== SQDG 34:4 ==

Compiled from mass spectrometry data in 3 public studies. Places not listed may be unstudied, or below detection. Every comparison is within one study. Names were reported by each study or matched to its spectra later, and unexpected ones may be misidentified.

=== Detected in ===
* cultured cells (Gephyrocapsa oceanica) | 1 study
* leaf (Solanum lycopersicum) | 1 study
* ocean water column (microbial community) | 1 study